== Ursodeoxycholic acid 3-sulfate ==

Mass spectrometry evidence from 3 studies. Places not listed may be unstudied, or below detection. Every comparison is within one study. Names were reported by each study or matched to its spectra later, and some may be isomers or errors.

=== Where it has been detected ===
  blood serum (Homo sapiens): 2 studies
  feces (Homo sapiens): 1 study
  ileal contents (Rattus norvegicus): 1 study